Title: Lipid species in ripe fruit pericarp of tomato introgression lines, 2003 field harvest

Ripe, peeled fruit pericarp was collected in 2003 from field-grown tomato introgression lines. Each line is the cultivated variety M82 with one chromosome segment replaced by the matching segment from the wild species Solanum pennellii. Lipids were extracted with methanol and methyl-tert-butyl ether and profiled by reversed-phase liquid chromatography with high-resolution mass spectrometry in positive ion mode. The values here average over many such lines, so they describe typical pericarp composition and not any single genotype.

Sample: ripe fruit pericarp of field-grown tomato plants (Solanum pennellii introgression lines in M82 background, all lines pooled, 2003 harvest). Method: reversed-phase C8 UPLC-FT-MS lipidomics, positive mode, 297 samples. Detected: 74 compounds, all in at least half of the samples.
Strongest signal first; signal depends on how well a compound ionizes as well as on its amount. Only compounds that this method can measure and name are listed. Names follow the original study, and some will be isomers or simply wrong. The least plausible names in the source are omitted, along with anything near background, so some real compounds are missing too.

- PC 34:2
- TG 52:3
- DGDG 34:2
- DGDG 36:6
- MGDG 36:4
- PE 34:1
- PC 36:3
- MGDG 36:5
- DGDG 34:3
- TG 52:4
- TG 54:5
- DGDG 36:4
- TG 54:6
- DGDG 36:5
- TG 50:1
- PE 36:3
- DGDG 36:3
- PC 36:1
- MGDG 34:2
- TG 54:3
- TG 54:4
- DGDG 36:2
- PE 34:2
- TG 52:2
- TG 52:1
- PC 34:1
- MGDG 34:3
- TG 54:2
- TG 54:7
- PE 34:3
- DGDG 34:1
- DGDG 32:0
- MGDG 36:3
- TG 50:0
- PC 32:0
- TG 54:1
- MGDG 34:1
- PC 32:1
- MGDG 36:2
- DGDG 34:4 [found in 293 of 297]
- TG 48:0
- TG 52:0
- TG 56:3
- PE 36:2
- TG 48:3
- DGDG 32:1
- PE 38:2
- TG 58:3
- TG 58:5
- TG 48:2
- PC 32:2
- TG 58:4
- TG 56:2
- DGDG 34:0
- TG 54:0
- PC 38:4
- TG 60:5 [found in 286 of 297]
- MGDG 32:0
- TG 50:4 [found in 296 of 297]
- TG 60:3
- TG 58:6
- TG 60:6 [found in 292 of 297]
- TG 58:2
- DGDG 38:5 [found in 294 of 297]
- DGDG 38:4 [found in 296 of 297]
- DGDG 32:2
- TG 48:1 [found in 203 of 297]
- DGDG 36:1 [found in 294 of 297]
- MGDG 32:1 [found in 277 of 297]
- TG 60:7 [found in 271 of 297]
- MGDG 36:1 [found in 287 of 297]
- MGDG 34:0
- TG 58:7 [found in 264 of 297]
- TG 58:8 [found in 285 of 297]

PC 34:2 stands well above every other species. Triacylglycerols such as TG 52:3 and TG 54:5 are prominent, along with galactolipids that are mostly less unsaturated than those typical of leaves, though DGDG 36:6 is also high. In ripe fruit, plastids have largely turned into chromoplasts, yet galactolipids still account for a sizeable share of the signal.